**Metabolite differences between axolotl forelimb medium blastema (20 days post amputation) and uninjured limb**

Axolotl forelimbs were amputated through the zeugopod, and the distal 1 mm of regenerating tissue was collected at 20 days, the proliferative medium-blastema stage, and compared with the same region of uninjured limbs. Metabolites were extracted with cold acidified methanol-water and profiled by untargeted LC-MS in positive and negative ionization. Compound names come from matching accurate mass and fragments to metabolite databases.

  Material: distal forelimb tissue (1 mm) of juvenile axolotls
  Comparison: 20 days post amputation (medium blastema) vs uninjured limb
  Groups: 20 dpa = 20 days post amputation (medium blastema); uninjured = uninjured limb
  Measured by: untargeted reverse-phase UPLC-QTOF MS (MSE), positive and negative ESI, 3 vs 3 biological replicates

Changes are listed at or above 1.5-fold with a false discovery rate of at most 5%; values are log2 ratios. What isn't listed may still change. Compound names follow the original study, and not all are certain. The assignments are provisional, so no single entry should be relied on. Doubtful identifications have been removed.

Of 9 compounds tested, 1 was higher and 1 lower in “20 dpa” than in “uninjured”.

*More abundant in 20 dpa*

| compound | log2 fold change |
| --- | --- |
| Glutathione disulfide | +1.4 |

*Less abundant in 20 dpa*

| compound | log2 fold change |
| --- | --- |
| Phosphate | -1.3 |

Oxidized glutathione (glutathione disulfide) is higher and inorganic phosphate lower in the medium blastema. Glutathione disulfide can also form during sample handling, so its level is only an indirect readout of redox state. Because the blastema replaces differentiated limb tissues with proliferating mesenchyme, differences in cell composition contribute to the comparison.